# Central carbon metabolites in uninfected immortalized mouse J2 macrophages

Immortalized mouse J2 macrophages were grown in culture without infection and extracted with cold methanol–water. A targeted triple-quadrupole LC-MS panel measured central carbon metabolites, including glycolytic and pentose phosphate intermediates, TCA cycle acids, amino acids, nucleotides and redox cofactors. These cells serve as the uninfected baseline for a cowpox virus infection experiment.

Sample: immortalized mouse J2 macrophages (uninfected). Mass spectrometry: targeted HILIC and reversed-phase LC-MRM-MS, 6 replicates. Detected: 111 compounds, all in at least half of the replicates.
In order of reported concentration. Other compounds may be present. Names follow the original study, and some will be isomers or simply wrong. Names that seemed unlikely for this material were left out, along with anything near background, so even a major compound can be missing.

1. Alanine
2. Aspartic acid
3. Glutamic acid
4. Glycine
5. Lactic acid
6. Glutathione
7. Threonine
8. Proline
9. Creatine
10. AMP
11. Serine
12. Betaine
13. GABA
14. Tyrosine
15. Choline
16. Hypoxanthine
17. Glutamine
18. UMP
19. Leucine
20. Inosine
21. Valine
22. Phenylalanine
23. Asparagine
24. Arginine
25. Lysine
26. Uridine
27. UDP-N-acetylglucosamine
28. Isoleucine
29. Histidine
30. Pyroglutamic acid
31. Glycerophosphoric acid
32. Methionine
33. Malic acid
34. Fumaric acid
35. Pyruvic acid
36. Ornithine
37. NAD+
38. ADP
39. UDP-glucose
40. Glutathione disulfide
41. N-Acetylneuraminic acid
42. Tryptophan
43. Succinic acid
44. Uracil
45. GMP
46. Erythrose 4-phosphate
47. N-Acetylglucosamine 6-phosphate
48. Argininosuccinic acid
49. NADP+
50. NADPH
51. Adenosine
52. GDP
53. Sedoheptulose 7-phosphate
54. Ribose
55. Glucose
56. NADH
57. 2-Oxoglutaric acid
58. UDP
59. S-Adenosylmethionine
60. Coenzyme A
61. Glucose 6-phosphate
62. Ribose 5-phosphate
63. Itaconic acid
64. GDP-fucose
65. Fructose 6-phosphate
66. Mannose 6-phosphate
67. ATP
68. S-Adenosylhomocysteine
69. 2-Hydroxyglutaric acid
70. Methylmalonic acid
71. Creatinine
72. Ribulose 5-phosphate
73. Glucose 1-phosphate
74. Fructose
75. dTMP
76. UDP-glucuronic acid
77. FAD
78. Glycolic acid
79. Thiamine pyrophosphate
80. 3-Phosphoglyceric acid
81. N-Acetylglucosamine 1-phosphate
82. Citrulline
83. Orotic acid
84. Glucuronic acid
85. Glyceric acid
86. Guanosine
87. Fructose 1,6-bisphosphate
88. Phosphoenolpyruvic acid
89. NMN
90. Dimethylglycine
91. Adenine
92. 2,3-Bisphosphoglyceric acid
93. GTP
94. ADP-ribose
95. dAMP
96. Guanine
97. Gluconic acid
98. 2-Phosphoglyceric acid
99. 3-Hydroxybutyric acid
100. FMN
101. Cysteic acid
102. Cystine
103. cAMP
104. 2-Hydroxybutyric acid
105. Nicotinamide riboside
106. PRPP
107. Quinolinic acid
108. Acetyl-CoA
109. Glucosamine 6-phosphate
110. dUMP
111. Anthranilic acid

Free amino acids (alanine, aspartate, glutamate and glycine) lead the list, followed by lactate and reduced glutathione, as expected for the soluble pool of cultured cells. Phosphorylated sugar intermediates and nucleotide triphosphates such as ATP sit much lower. Itaconic acid, a metabolite associated with macrophages, is detected at a low level.